== Trp-Gln ==

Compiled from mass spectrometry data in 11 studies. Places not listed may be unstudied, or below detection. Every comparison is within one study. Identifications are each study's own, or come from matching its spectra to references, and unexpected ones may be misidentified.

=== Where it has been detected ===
- intestinal contents (Acrossocheilus fasciatus): 1 study
- fruiting body (Auricularia heimuer): 1 study
- rumen fluid (Bos taurus): 1 study
- cecal contents (Gallus gallus): 1 study
- jejunal contents (Gallus gallus): 1 study
- feces (Homo sapiens): 1 study
- diabetic foot ulcer (Homo sapiens with Staphylococcus aureus): 1 study
- intestinal contents (Micropterus salmoides): 1 study
- feces (Mus musculus): 1 study
- feces (Mus musculus with Rhizopus microsporus): 1 study
- cecal contents (Rattus norvegicus): 1 study

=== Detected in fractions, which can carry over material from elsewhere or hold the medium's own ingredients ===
- cultured cells, culture medium (Pseudarthrobacter oxydans): 1 study